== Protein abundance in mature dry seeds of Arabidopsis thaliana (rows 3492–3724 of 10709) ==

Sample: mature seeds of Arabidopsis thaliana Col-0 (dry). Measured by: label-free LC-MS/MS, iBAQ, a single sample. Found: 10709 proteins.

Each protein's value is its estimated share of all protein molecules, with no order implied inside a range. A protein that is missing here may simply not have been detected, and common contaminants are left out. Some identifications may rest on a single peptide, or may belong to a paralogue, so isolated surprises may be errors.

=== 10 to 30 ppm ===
symbol	description
5FCL	5-formyltetrahydrofolate cyclo-ligase, mitochondrial
ABCG11	ABC transporter G family member 11
ACO4	1-aminocyclopropane-1-carboxylate oxidase 4
ACX1.2	Putative peroxisomal acyl-coenzyme A oxidase 1.2
AGO9	Protein argonaute 9
AHL9	AT-hook motif nuclear-localized protein 9
AIP1-2	Actin-interacting protein 1-2
AL1	PHD finger protein ALFIN-LIKE 1
ALIS3	ALA-interacting subunit 3
ANN6	Annexin D6
APE1	
ARID4	AT-rich interactive domain-containing protein 4
ASE1	Amidophosphoribosyltransferase 1, chloroplastic
At1g06550	3-hydroxyisobutyryl-CoA hydrolase-like protein 5
At1g15200	Pinin/SDK/MemA protein domain-containing protein
At1g16810	(thale cress) hypothetical protein
At1g20880	RNA-binding (RRM/RBD/RNP motifs) family protein
At1g21630	Calcium-binding EF hand family protein
At1g23130	At1g23130/T26J12_10
At1g27150	T7N9.21
At1g43690	Uncharacterized protein At1g43690
At1g49245	At1g49245
At1g52080	Protein CHUP1, chloroplastic
At1g53760	(thale cress) hypothetical protein
At1g56423	Uncharacterized protein
At1g60690	Probable aldo-keto reductase 3
At1g64390	Endoglucanase 6
At1g64430	AT1G64430 protein
At1g67360	REF/SRPP-like protein At1g67360
At1g74300	Alpha/beta-Hydrolases superfamily protein
At1g74780	Uncharacterized protein At1g74780
At1g77060	Carboxyvinyl-carboxyphosphonate phosphorylmutase, chloroplastic
At2g01410	NHL domain-containing protein
At2g15860	DUF7798 domain-containing protein
At2g17695	UPF0548 protein At2g17695
At2g20930	AT2G20930 protein
At2g23940	Transmembrane protein
At2g25430	Putative clathrin assembly protein At2g25430
At2g25830	Probable transcriptional regulatory protein At2g25830
At2g27260	(thale cress) hypothetical protein
At2g32170	Uncharacterized protein At2g32170
At2g33585	Subtilisin-like protease
At2g34970	Translation initiation factor eIF2B subunit epsilon
At2g35810	Ureidoglycolate hydrolase
At2g39805	Protein YIP
At2g41600	Mitochondrial glycoprotein family protein
At2g43580	Endochitinase At2g43580
At2g45300	3-phosphoshikimate 1-carboxyvinyltransferase, chloroplastic
At3g03150	(thale cress) hypothetical protein
At3g05180	GDSL esterase/lipase At3g05180
At3g07460	Transmembrane protein
At3g07565	Myb-like domain-containing protein
At3g11620	Alpha/beta-Hydrolases superfamily protein
At3g17160	At3g17160
At3g19950	E3 ubiquitin-protein ligase RING1-like
At3g22520	DUF7081 domain-containing protein
At3g25545	AT3g25550/MWL2_17
At3g48380	Probable Ufm1-specific protease
At3g62110	AT3g62110
At4g01870	TolB protein-like protein
At4g08350	Putative transcription elongation factor SPT5 homolog 1
At4g09890	At4g09890
At4g12590	ER membrane protein complex subunit 3
At4g14600	Bet1-like protein At4g14600
At4g14930	(thale cress) hypothetical protein
AT4G16060	
At4g16770	AT4G16770 protein
At4g18905	Transducin/WD40 repeat-like superfamily protein
At4g18930	Cyclic phosphodiesterase
At4g20150	Excitatory amino acid transporter
At4g30600	AT4g30600/F17I23_60
At4g32105	(thale cress) hypothetical protein
At4g32285	Probable clathrin assembly protein At4g32285
At4g36440	G-protein coupled receptor
At5g02130	Tetratricopeptide repeat (TPR)-like superfamily protein
AT5G08450	
At5g09390	OCRE domain-containing protein
At5g10050	3-oxoacyl-[acyl-carrier-protein] reductase
At5g11280	(thale cress) hypothetical protein
At5g11600	Uncharacterized protein At5g11600
At5g12410	THUMP domain-containing protein
At5g16040	At5g16040
AT5G17440	
At5g23920	DUF7733 domain-containing protein
At5g24260	At5g24260
At5g27410	Branched-chain-amino-acid aminotransferase-like protein 2
At5g28040	Probable transcription factor At5g28040
At5g41770	Crooked neck protein, putative / cell cycle protein
At5g45020	AT5g45020/K21C13_21
AT5G47350	
At5g51130	Probable RNA methyltransferase At5g51130
At5g53140	Probable protein phosphatase 2C 76
AT5G53670	
At5g54062	Egg cell-secreted-like protein
At5g56900	Zinc finger CCCH domain-containing protein 64
At5g61630	(thale cress) hypothetical protein
At5g62930	GDSL esterase/lipase At5g62930
At5g63170	GDSL esterase/lipase At5g63170
At5g64180	Tropomyosin
BFRUCT4	Acid beta-fructofuranosidase 4, vacuolar
BIG3	Brefeldin A-inhibited guanine nucleotide-exchange protein 3
BSK7	Serine/threonine-protein kinase BSK7
BSL1	Serine/threonine-protein phosphatase BSL1
CASP	Protein CASP
CB5-A	Cytochrome b5 isoform A
CGR2	Probable pectin methylesterase CGR2
CKA2	Casein kinase II subunit alpha-2
CLH2	Chlorophyllase-2
COX11	Cytochrome c oxidase assembly protein COX11, mitochondrial
CSN6A	COP9 signalosome complex subunit 6a
CuAOzeta	Amine oxidase [copper-containing] zeta, peroxisomal
CYB561A	Transmembrane ascorbate ferrireductase 1
CYP89A2	Cytochrome P450 89A2
DEK1	DEK domain-containing chromatin-associated protein 1
DEK2	DEK domain-containing chromatin-associated protein 2
DF1	Trihelix transcription factor DF1
DGAT2	Diacylglycerol O-acyltransferase 2
DHAPRD	Glycerol-3-phosphate dehydrogenase [NAD(+)] 1, chloroplastic
DIR19	Dirigent protein 19
DRP1C	Phragmoplastin DRP1C
DRP3A	Dynamin-related protein 3A
EFTS	Elongation factor Ts, mitochondrial
FEN1	Flap endonuclease 1
FIS1A	Mitochondrial fission 1 protein A
FLA18	Fasciclin-like arabinogalactan protein 18
FPS2	Farnesyl pyrophosphate synthase 2
FTSZ2-1	Cell division protein FtsZ homolog 2-1, chloroplastic
GC1	Epimerase family protein SDR39U1 homolog, chloroplastic
GC5	Golgin candidate 5
GCL2	LanC-like protein GCL2
GEBPL	GLABROUS1 enhancer-binding protein-like
GINT1	Glucosamine inositolphosphorylceramide transferase 1
GLCNAC1PUT1	UDP-N-acetylglucosamine diphosphorylase 1
GLYK	D-glycerate 3-kinase, chloroplastic
GPX5	Probable glutathione peroxidase 5
GPX8	Probable glutathione peroxidase 8
GSNAP	Gamma-soluble NSF attachment protein
HEME2	Uroporphyrinogen decarboxylase 2, chloroplastic
HERK1	Receptor-like protein kinase HERK 1
HST	Shikimate O-hydroxycinnamoyltransferase
HST1	Protein HASTY 1
IDH6	Isocitrate dehydrogenase [NAD] catalytic subunit 6, mitochondrial
ILL1	IAA-amino acid hydrolase ILR1-like 1
IMP4	
IPP2	Isopentenyl-diphosphate Delta-isomerase II, chloroplastic
KLCR1	Protein KINESIN LIGHT CHAIN-RELATED 1
KTI12	Protein KTI12 homolog
LCV2	Protein LIKE COV 2
LRX6	Leucine-rich repeat extensin-like protein 6
LUH	Transcriptional corepressor LEUNIG_HOMOLOG
MBF1A	Multiprotein-bridging factor 1a
MES3	Methylesterase 3
MKK2	Mitogen-activated protein kinase kinase 2
MLN51	Protein MLN51 homolog
MNS1	Mannosyl-oligosaccharide 1,2-alpha-mannosidase MNS1
MNS3	Mannosyl-oligosaccharide 1,2-alpha-mannosidase MNS3
MORF5	Multiple organellar RNA editing factor 5, chloroplastic/mitochondrial
MOS4	Pre-mRNA-splicing factor SPF27 homolog
MPK4	Mitogen-activated protein kinase 4
ND1	NADH-ubiquinone oxidoreductase chain 1
NFYA1	Nuclear transcription factor Y subunit A-1
NIR1	Ferredoxin--nitrite reductase, chloroplastic
NPF8.1	Protein NRT1/ PTR FAMILY 8.1
OFUT15	O-fucosyltransferase 15
OFUT24	O-fucosyltransferase 24
OS9	Protein OS-9 homolog
OVA5	Lysine--tRNA ligase, chloroplastic/mitochondrial
OVA6	Proline--tRNA ligase, chloroplastic/mitochondrial
P4H2	Prolyl 4-hydroxylase 2
PAB5	Polyadenylate-binding protein 5
PAF2	Proteasome subunit alpha type-1-B
PAS1	Peptidyl-prolyl cis-trans isomerase PASTICCINO1
PFP-ALPHA2	Pyrophosphate--fructose 6-phosphate 1-phosphotransferase subunit alpha 2
PGPS1	CDP-diacylglycerol--glycerol-3-phosphate 3-phosphatidyltransferase 1, chloroplastic/mitochondrial
PHOT1	Phototropin-1
PHYB	Phytochrome B
PIP1.4	Probable aquaporin PIP1-4
PIP5K9	Phosphatidylinositol 4-phosphate 5-kinase 9
PMAT1	Phenolic glucoside malonyltransferase 1
PME35	Probable pectinesterase/pectinesterase inhibitor 35
PME51	Probable pectinesterase/pectinesterase inhibitor 51
PMK	Phosphomevalonate kinase, peroxisomal
PMP	
PP2A1	Serine/threonine-protein phosphatase PP2A-1 catalytic subunit
PP2AB1	Serine/threonine protein phosphatase 2A 55 kDa regulatory subunit B alpha isoform
PPC4-2	Probable protein phosphatase 2C 21
PRP31	U4/U6 small nuclear ribonucleoprotein Prp31 homolog
PSAG	Photosystem I reaction center subunit V, chloroplastic
PSRP5	Large ribosomal subunit protein cL37
PTI12	PTI1-like tyrosine-protein kinase 2
PUR2	Phosphoribosylamine--glycine ligase, chloroplastic
PUX9	Plant UBX domain-containing protein 9
RABF2A	Ras-related protein RABF2a
RH37	DEAD-box ATP-dependent RNA helicase 37
RH53	DEAD-box ATP-dependent RNA helicase 53, mitochondrial
RLK902	Probable inactive receptor kinase RLK902
RLP51	Receptor-like protein 51
RPL10A	Large ribosomal subunit protein uL16z
rps15	Small ribosomal subunit protein uS15c
RPS25D	Small ribosomal subunit protein eS25x
RRA3	Arabinosyltransferase RRA3
RZ1C	Glycine-rich RNA-binding protein RZ1C
SAD2	Importin beta-like SAD2
SBT2.4	Subtilisin-like protease SBT2.4
SCL30	Serine/arginine-rich SC35-like splicing factor SCL30
SCPL11	Serine carboxypeptidase-like 11
SCPL51	Serine carboxypeptidase-like 51
SEC24C	Protein transport protein SEC24 C
SEC5A	Exocyst complex component SEC5A
SGR6	Protein SHOOT GRAVITROPISM 6
SKIP16	F-box protein SKIP16
SMT3	24-methylenesterol C-methyltransferase 3
SNF4	Sucrose nonfermenting 4-like protein
SPS3	Probable sucrose-phosphate synthase 3
SS1	Starch synthase 1, chloroplastic/amyloplastic
STR11	Rhodanese-like domain-containing protein 11, chloroplastic
STT3A	Dolichyl-diphosphooligosaccharide--protein glycosyltransferase subunit STT3A
SYP121	Syntaxin-121
SYP21	Syntaxin-21
TEB	Protein TEEBE
TFIIB1	Transcription initiation factor IIB-1
TFIIS	Transcription elongation factor TFIIS
TIM50	Mitochondrial import inner membrane translocase subunit TIM50
TMN8	Transmembrane 9 superfamily member 8
TOL9	TOM1-like protein 9
TOM20-3	Mitochondrial import receptor subunit TOM20-3
TPS6	Alpha,alpha-trehalose-phosphate synthase [UDP-forming] 6
TRM112A	Multifunctional methyltransferase subunit TRM112 homolog A
TRPA1	Tryptophan synthase alpha chain
TTL	Uric acid degradation bifunctional protein TTL
UGT71C5	UDP-glycosyltransferase 71C5
VAMP713	Vesicle-associated membrane protein 713
WDL5	Protein WVD2-like 5